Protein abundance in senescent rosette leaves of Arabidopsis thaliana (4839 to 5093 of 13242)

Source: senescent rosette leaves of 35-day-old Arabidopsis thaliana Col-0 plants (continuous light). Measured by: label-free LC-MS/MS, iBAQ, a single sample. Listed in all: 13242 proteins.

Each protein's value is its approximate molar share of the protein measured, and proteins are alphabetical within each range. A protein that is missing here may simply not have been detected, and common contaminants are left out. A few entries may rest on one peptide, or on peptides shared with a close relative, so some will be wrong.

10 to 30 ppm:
gene name	protein name
AAAS	Aladin
AAP4	Amino acid permease 4
AAPT1	Choline/ethanolaminephosphotransferase 1
ADT2	Arogenate dehydratase/prephenate dehydratase 2, chloroplastic
AHASS2	Acetolactate synthase small subunit 2, chloroplastic
AHL10	AT-hook motif nuclear-localized protein 10
ALB3	Inner membrane protein ALBINO3, chloroplastic
ALN	Allantoinase
AOX1C	Ubiquinol oxidase 1c, mitochondrial
APY2	Apyrase 2
ARD4	Acireductone dioxygenase 4
ARP2	Large ribosomal subunit protein uL3y
ASP4	Aspartate aminotransferase, cytoplasmic isozyme 2
At1g03280	TFIIE-alpha 1
At1g14060	(thale cress) hypothetical protein
At1g14270	CAAX amino terminal protease family protein
At1g15730	At1g15730/F7H2_7
At1g19690	At1g19690
At1g23205	(thale cress) hypothetical protein
At1g27000	At1g27000/T7N9_6
At1g27100	(thale cress) hypothetical protein
At1g27752	Ubiquitin system component Cue protein
At1g28140	F3H9.20 protein
At1g36280	Adenylosuccinate lyase
At1g43560	Thioredoxin Y2, chloroplastic
At1g55280	DUF7755 domain-containing protein
At1g55890	Small ribosomal subunit protein mS78 (rPPR3a)
At1g64430	AT1G64430 protein
At1g64760	Glucan endo-1,3-beta-glucosidase 8
At1g72020	TonB-dependent heme receptor A
At1g72480	Uncharacterized protein At1g72480
At1g72910	Disease resistance protein, putative
At1g74300	Alpha/beta-Hydrolases superfamily protein
At1g75210	Cytosolic IMP-GMP specific 5-nucleotidase, putative
AT1G79070	
At1g80170	Probable polygalacturonase At1g80170
At2g03640	At2g03640
At2g15310	Probable ADP-ribosylation factor At2g15310
At2g19130	G-type lectin S-receptor-like serine/threonine-protein kinase At2g19130
At2g19780	Cell wall hydroxyproline-rich glycoprotein
At2g20280	Zinc finger CCCH domain-containing protein 21
At2g26470	Uncharacterized protein At2g26470
At2g30105	LRR repeats and ubiquitin-like domain-containing protein At2g30105
At2g30695	peptidylprolyl isomerase
At2g32170	Uncharacterized protein At2g32170
At2g32450	Uncharacterized TPR repeat-containing protein At2g32450
At2g37020	Translin family protein
At2g37540	NAD(P)-binding Rossmann-fold superfamily protein
At2g38090	Duplicated homeodomain-like superfamily protein
At3g02900	Low-density receptor-like protein
At3g03340	Uncharacterized protein At3g03340
At3g05500	REF/SRPP-like protein At3g05500
At3g07440	Uncharacterized protein
AT3G09980	
AT3G11450	
At3g11560	Uncharacterized protein At3g11560
At3g12345	(thale cress) hypothetical protein
At3g15160	AP-5 complex subunit zeta-1
AT3G15690	
At3g17350	non-specific serine/threonine protein kinase
At3g19870	AP-5 complex subunit beta-like protein
At3g19900	AT3G19900 protein
At3g20670	Probable histone H2A.2
At3g21215	RRM domain-containing protein
At3g22860	Eukaryotic translation initiation factor 3 subunit C
At3g25805	Transmembrane protein
At3g26560	Probable pre-mRNA-splicing factor ATP-dependent RNA helicase DEAH5
At3g27230	At3g27230
At3g28100	WAT1-related protein At3g28100
At3g45740	Hydrolase family protein / HAD-superfamily protein
At3g48380	Probable Ufm1-specific protease
At3g51510	(thale cress) hypothetical protein
At3g52390	At3g52390
At3g52760	Protein YIP
At3g53560	Uncharacterized protein
At3g58530	F-box protein At3g58530
At4g01290	Uncharacterized protein At4g01290
At4g11440	Mitochondrial substrate carrier family protein
At4g11521	Putative cysteine-rich receptor-like protein kinase At4g11521
At4g13270	Uncharacterized protein AT4g13270
At4g22360	SWIB complex BAF60b domain-containing protein
At4g22530	S-adenosyl-L-methionine-dependent methyltransferases superfamily protein
At4g23500	Pectin lyase-like superfamily protein
At4g23885	Uncharacterized protein
At4g26860	Pyridoxal phosphate homeostasis protein
At4g28480	DNAJ heat shock family protein
At4g33480	At4g33480
At4g39420	Spatacsin carboxy-terminus protein
At5g01210	AT5g01210/F7J8_190
At5g02280	Trafficking protein particle complex subunit
At5g09390	OCRE domain-containing protein
At5g11700	Uncharacterized protein At5g11700
At5g13560	At5g13560
At5g14240	Uncharacterized protein At5g14240
AT5G16280	
At5g16730	WEB family protein At5g16730, chloroplastic
At5g18640	Alpha/beta-Hydrolases superfamily protein
At5g19630	Alpha/beta-Hydrolases superfamily protein
At5g20200	Nucleoporin-like protein
At5g22480	Zinc finger ZPR1-type domain-containing protein
At5g24690	Uncharacterized protein At5g24690
At5g27410	Branched-chain-amino-acid aminotransferase-like protein 2
At5g35970	AT5G35970 protein
At5g38640	Translation initiation factor eIF2B subunit delta
At5g39110	Germin-like protein subfamily 1 member 14
AT5G43100	
At5g48335	At5g48335
At5g49930	Uncharacterized protein At5g49930
At5g50100	Uncharacterized protein At5g50100, chloroplastic
At5g53310	(thale cress) hypothetical protein
At5g57120	Srp40 C-terminal domain-containing protein
At5g57950	PDZ domain-containing protein
At5g59870	Probable histone H2A.7
At5g61530	Uncharacterized Rho GTPase-activating protein At5g61530
At5g63000	Complex I assembly factor TIMMDC1, mitochondrial
At5g64816	Uncharacterized protein At5g64816
At5g65685	starch synthase
At5g65960	Uncharacterized protein
AT5G66860	
ATG6	Beclin-1-like protein
ATHB-9	Homeobox-leucine zipper protein ATHB-9
ATP1	Probable pterin-4-alpha-carbinolamine dehydratase, chloroplastic
BAGP1	BAG-associated GRAM protein 1
BGAL15	Beta-galactosidase 15
BIP3	Heat shock 70 kDa protein BIP3
BRCC36A	
BUB3.1	Mitotic checkpoint protein BUB3.1
CAT9	Cationic amino acid transporter 9, chloroplastic
CBP20	Nuclear cap-binding protein subunit 2
CCB2	Protein COFACTOR ASSEMBLY OF COMPLEX C SUBUNIT B CCB2, chloroplastic
CDC5	Cell division cycle 5-like protein
CDI	Protein CDI
CID4	Polyadenylate-binding protein-interacting protein 4
CKB1	Casein kinase II subunit beta-1
CKS1	Cyclin-dependent kinases regulatory subunit 1
CLPF	Clp protease adapter protein ClpF, chloroplastic
CM2	Chorismate mutase 2
CML36	Probable calcium-binding protein CML36
COG2	Conserved oligomeric Golgi complex subunit 2
COG8	Conserved oligomeric Golgi complex subunit 8
COPT2	Copper transporter 2
COQ5	2-methoxy-6-polyprenyl-1,4-benzoquinol methylase, mitochondrial
COR15B	Protein COLD-REGULATED 15B, chloroplastic
COX17-2	Cytochrome c oxidase copper chaperone 2
CPSF100	Cleavage and polyadenylation specificity factor subunit 2
CSN4	COP9 signalosome complex subunit 4
DDL	FHA domain-containing protein DDL
DEGP9	Protease Do-like 9
DHAPRD	Glycerol-3-phosphate dehydrogenase [NAD(+)] 1, chloroplastic
DHFS	Dihydrofolate synthetase
DIT2-2	Dicarboxylate transporter 2.2, chloroplastic
EIF4B3	Eukaryotic translation initiation factor 4B3
ELC	Protein ELC
ENDO1	Endonuclease 1
EPSIN3	Clathrin interactor EPSIN 3
EXO	Protein EXORDIUM
FDM5	Factor of DNA methylation 5
FTSH12	ATP-dependent zinc metalloprotease FTSH 12, chloroplastic
FUT12	Putative fucosyltransferase-like protein
FXG1	Alpha-L-fucosidase 3
GLO4	Peroxisomal (S)-2-hydroxyacid oxidase GLO4
GMT1	Glycosylinositol phosphorylceramide mannosyl transferase 1
GNL1	ARF guanine-nucleotide exchange factor GNL1
GPT	
GRIK2	Serine/threonine-protein kinase GRIK2
GULLO3	L-gulonolactone oxidase 3
HAC1	Protein HIGH ARSENIC CONTENT 1, mitochondrial
HDA2	Histone deacetylase 2
HIPP05	Heavy metal-associated isoprenylated plant protein 5
HSP90-4	Heat shock protein 90-4
IP5P15	Type II inositol polyphosphate 5-phosphatase 15
KIN14B	Kinesin-like protein KIN-14B
LAMP1	Probable glutamate carboxypeptidase LAMP1
LOX6	Lipoxygenase 6, chloroplastic
LPPE1	Lipid phosphate phosphatase epsilon 1, chloroplastic
LTPG12	Non-specific lipid transfer protein GPI-anchored 12
LWD1	WD repeat-containing protein LWD1
LYSA1	Diaminopimelate decarboxylase 1, chloroplastic
MAG5	Protein transport protein SEC16A homolog
MCTP9	Multiple C2 domain and transmembrane region protein 9
MCU2	Calcium uniporter protein 2, mitochondrial
MEE23	Monolignol oxidoreductase AtBBE-like 15
MPK8	Mitogen-activated protein kinase 8
MT3	Metallothionein-like protein 3
NADK2	NAD kinase 2, chloroplastic
NAS4	Probable nicotianamine synthase 4
NCBP	Eukaryotic translation initiation factor NCBP
NCER1	Neutral ceramidase 1
NHX1	Sodium/hydrogen exchanger 1
NIC2	Nicotinamidase 2
NIFU2	NifU-like protein 2, chloroplastic
NIFU3	NifU-like protein 3, chloroplastic
NUP205	Nuclear pore complex protein NUP205
NUP50B	Nuclear pore complex protein NUP50B
OFUT15	O-fucosyltransferase 15
OMR1	Threonine dehydratase biosynthetic, chloroplastic
OPT7	Oligopeptide transporter 7
OR	Protein ORANGE, chloroplastic
OTU4	OVARIAN TUMOR DOMAIN-containing deubiquitinating enzyme 4
P58IPK	DnaJ protein P58IPK homolog
P85	Senescence/dehydration-associated protein At4g35985, chloroplastic
PAE6	Pectin acetylesterase 6
PCR8	Protein PLANT CADMIUM RESISTANCE 8
PDL2	Pterin-4-alpha-carbinolamine dehydratase 2, mitochondrial
PER63	Peroxidase 63
PLDBETA1	Phospholipase D beta 1
PLP1	Patatin-like protein 1
PME31	Pectinesterase 31
PME51	Probable pectinesterase/pectinesterase inhibitor 51
PMP	
PP2A2	Serine/threonine-protein phosphatase PP2A-2 catalytic subunit
PPA4	Soluble inorganic pyrophosphatase 4
PRFB1	Peptide chain release factor PrfB1, chloroplastic
PTI11	PTI1-like tyrosine-protein kinase 1
PUX3	Plant UBX domain-containing protein 3
PYL8	Abscisic acid receptor PYL8
RABA1F	Ras-related protein RABA1f
RAD23B	Ubiquitin receptor RAD23b
RBL3	RHOMBOID-like protein 3
RDL2	Probable cysteine protease RDL2
RH7	DEAD-box ATP-dependent RNA helicase 7
RLF	Cytochrome b5 domain-containing protein RLF
RPL28	Large ribosomal subunit protein bL28c
SCAMP4	Secretory carrier-associated membrane protein 4
SDR4	Short-chain dehydrogenase reductase 4
SEC61G2	
SECE1	Preprotein translocase subunit SECE1
SH3P3	SH3 domain-containing protein 3
SHM7	Serine hydroxymethyltransferase 7
SKL2	Probable inactive shikimate kinase like 2, chloroplastic
SPD1	Protein SEEDLING PLASTID DEVELOPMENT 1
SPT16	FACT complex subunit SPT16
STP1	Sugar transport protein 1
STY13	Serine/threonine-protein kinase STY13
SULTR3;3	Probable sulfate transporter 3.3
TGD1	Protein TRIGALACTOSYLDIACYLGLYCEROL 1, chloroplastic
THO6	THO complex subunit 6
TOC132	Translocase of chloroplast 132, chloroplastic
TPS1	Alpha,alpha-trehalose-phosphate synthase [UDP-forming] 1
TS2	Threonine synthase 2, chloroplastic
TTM3	Triphosphate tunnel metalloenzyme 3
TUBB1	Tubulin beta-1 chain
TUBG1	Tubulin gamma-1 chain
U2AF35B	Splicing factor U2af small subunit B
UBC1	Ubiquitin-conjugating enzyme E2 1
UBC14	Ubiquitin-conjugating enzyme E2 14
UBP24	Ubiquitin carboxyl-terminal hydrolase 24
UTR6	CMP-sialic acid transporter 3
VPS36	Vacuolar protein sorting-associated protein 36
VPS54	Vacuolar protein sorting-associated protein 54, chloroplastic
VTI11	Vesicle transport v-SNARE 11
WAVH2	Probable E3 ubiquitin-protein ligase WAVH2
WCRKC1	Thioredoxin-like 3-1, chloroplastic
WDL5	Protein WVD2-like 5
XI-2	Myosin-6